# Salt-stressed versus control soybean (Glycine max) roots: negative-mode metabolite changes

Potted soybean plants were grown under salt stress for two weeks or kept as untreated controls, and their roots were freeze-dried and profiled by reverse-phase LC-MS in negative ion mode. Salinity imposes both osmotic stress and toxic sodium accumulation, which disturb root ion balance, energy metabolism and hormone signalling.

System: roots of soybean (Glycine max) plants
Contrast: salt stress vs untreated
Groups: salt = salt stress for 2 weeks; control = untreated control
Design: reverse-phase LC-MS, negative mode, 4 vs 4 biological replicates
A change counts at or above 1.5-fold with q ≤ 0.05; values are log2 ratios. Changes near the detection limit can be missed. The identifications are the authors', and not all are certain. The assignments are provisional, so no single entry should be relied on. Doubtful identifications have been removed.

Of 42 compounds compared, 13 were higher and 13 lower in “salt” than in “control”.

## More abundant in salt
compound,log2_fold_change
Ribulose 5-phosphate,+7.6
Fructose 6-phosphate,+3.7
FMN,+3.3
AMP,+2.7
UMP,+2.0
Galactose 1-phosphate,+1.9
Gly-Phe,+1.9
Arabinose,+1.7
Pseudobaptigenin,+1.4
Glycerol 3-phosphate,+1.3
S-Lactoylglutathione,+1.1
UDP-N-acetylglucosamine,+1.1
Azelaic acid,+0.8

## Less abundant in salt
name,log2_fold_change
His-Gly,-2.9
"2,7,4'-Trihydroxyisoflavanone",-2.1
Threonic acid,-2.0
Abscisic acid,-1.8
Genistin,-1.6
Medicarpin,-1.5
Guanosine,-1.5
GDP,-1.4
Succinic acid,-1.4
ADP-glucose,-1.3
2-Oxoglutaric acid,-1.2
Quercetin 3-(6''-malonyl-glucoside),-1.2
9-HODE,-1.2

Several sugar phosphates rise under salt, including ribulose 5-phosphate, fructose 6-phosphate, galactose 1-phosphate and glycerol 3-phosphate, along with AMP and UMP. On the falling side are TCA intermediates (succinate, 2-oxoglutarate), several isoflavonoids (genistin, medicarpin, 2,7,4'-trihydroxyisoflavanone) and abscisic acid. The ABA level after two weeks of stress need not reflect the hormone's early response.